Biopterin

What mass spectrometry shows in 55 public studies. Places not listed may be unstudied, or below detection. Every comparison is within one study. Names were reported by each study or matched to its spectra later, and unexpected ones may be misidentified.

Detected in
- blood serum (Mus musculus) | 11 studies
- liver (Mus musculus) | 9 studies
- urine (Homo sapiens) | 6 studies
- head (Drosophila melanogaster) | 4 studies
- feces (Homo sapiens) | 2 studies
- colon (Mus musculus) | 2 studies
- blood plasma (Mus musculus) | 2 studies
- embryo (Anopheles gambiae) | 1 study
- hindgut (Apis mellifera) | 1 study
- abdomen (Apis mellifera) | 1 study
- whole organism (Bombyx mori) | 1 study
- larva (Danio rerio) | 1 study
- whole body (Drosophila melanogaster) | 1 study
- colostrum (Homo sapiens) | 1 study
- patient-derived xenograft tumor (Homo sapiens with Mus musculus) | 1 study
- meconium (Homo sapiens) | 1 study
- forewing (Lycorma delicatula) | 1 study
- MSIE cells (Mus musculus) | 1 study
- cecal contents (Mus musculus) | 1 study
- gastrocnemius muscle (Mus musculus) | 1 study
- placenta (Mus musculus) | 1 study
- fetal serum (Mus musculus) | 1 study
- brain (Mus musculus) | 1 study
- peritoneal macrophages (Mus musculus) | 1 study
- heart (Mus musculus) | 1 study
- quadriceps muscle (Mus musculus) | 1 study
- liver (Rattus norvegicus) | 1 study
- kidney (Rattus norvegicus) | 1 study
- urine (Rattus norvegicus) | 1 study
- pupa (Telenomus remus) | 1 study

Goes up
- colon tissue of male C57BL/6J mice; 14 Gy abdominal irradiation (3.5 days) vs sham irradiation: 3× (n=6)
- feces of female C57BL/6J mice; antibiotic treatment vs untreated: quantified only in antibiotics (n=8)
- hearts of 15-week-old male FVB mice; ERRα knockout vs wild type: 1.7× (n=8)
- hearts of 15-week-old male FVB mice; ErbB2 knock-in plus ERRα knockout vs wild type: 1.7× (n=8)
- lung of female ApoE-/- mice; cigarette smoke vs filtered air, 3 months: 2.3× (n=9)
- lung of female ApoE-/- mice; cigarette smoke vs filtered air, 6 months: 2.7× (n=9)
- thioglycolate-elicited peritoneal macrophages of mice, adherence-purified in culture; M1 polarization with LPS ± IFN-γ (12 h) vs unpolarized: 3.4× (n=6)
- thioglycolate-elicited peritoneal macrophages of mice, adherence-purified in culture; M1 polarization with LPS ± IFN-γ (12 h) vs unpolarized, both after GABA: 2.2× (n=6)
- bodies (thorax and abdomen) of adult male Drosophila melanogaster (w1118CS); high sugar diet (7 days) vs control diet, both refed with glucose: 1.7× (n=5)

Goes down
- lung of female ApoE-/- mice; smoking cessation after 3 months vs continued cigarette smoke, 6 months: 2.7× (n=9)
- lung of female ApoE-/- mice; switch to CHTP 1.2 after 3 months vs continued cigarette smoke, 6 months: 2.9× (n=9)
- bodies (thorax and abdomen) of adult male Drosophila melanogaster (w1118CS); refed with glucose (1 h) vs fasted, on control diet: 1.6× (n=5)